Title: Human serum metabolites (negative ion mode) in colorectal cancer patients on oxaliplatin without peripheral neuropathy

Serum was collected from fasting colorectal cancer patients receiving oxaliplatin-based chemotherapy who had not developed oxaliplatin-induced peripheral neuropathy (grade 0). Oxaliplatin is a platinum drug whose cumulative dose commonly damages sensory nerves. Metabolites were extracted with methanol and profiled by untargeted reverse-phase LC-MS/MS in negative ion mode, with identities assigned by spectral library matching.

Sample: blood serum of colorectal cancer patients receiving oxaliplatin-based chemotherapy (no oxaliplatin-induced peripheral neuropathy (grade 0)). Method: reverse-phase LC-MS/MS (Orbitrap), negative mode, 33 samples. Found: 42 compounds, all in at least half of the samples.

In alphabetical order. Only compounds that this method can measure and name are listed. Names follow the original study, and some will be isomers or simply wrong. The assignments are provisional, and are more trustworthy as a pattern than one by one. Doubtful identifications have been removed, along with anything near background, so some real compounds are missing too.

• 13-HODE
• 2-Aminoadipic acid
• 2-Oxobutanoic acid
• 2-Oxoglutaric acid
• 3,4-Dihydroxyphenylacetic acid
• 3-Hydroxybutyric acid
• 3-Methyl-2-oxobutanoic acid
• 4-Hydroxyphenylacetic acid
• 4-Hydroxyphenyllactic acid
• 4-Pyridoxic acid
• Adrenic acid
• alpha-Linolenic acid
• Arachidonic acid
• Arginine
• Aspartic acid
• Cholesterol sulfate
• cis-Aconitic acid
• Citric acid
• Cystine
• FA 20:2
• Gluconic acid
• Glutamic acid
• Glutaric acid
• Glyceric acid
• Glycocholic acid
• Hexadecanedioic acid
• Histidine
• Inosine
• Ketoleucine
• Malic acid
• Myristic acid
• N-Acetylphenylalanine
• Oleic acid
• Palmitic acid
• Pantothenic acid
• Pentadecanoic acid
• Phenylacetic acid
• Tryptophan
• Uric acid
• Uridine
• Valine
• Xanthine

Negative mode favours acidic compounds. Here that means tricarboxylic acid cycle intermediates (citric, cis-aconitic, 2-oxoglutaric and malic acids), free fatty acids such as palmitic, oleic and arachidonic acid, and aromatic amino acid breakdown products. Although described as serum, the blood was collected into EDTA tubes, so the material may be closer to plasma.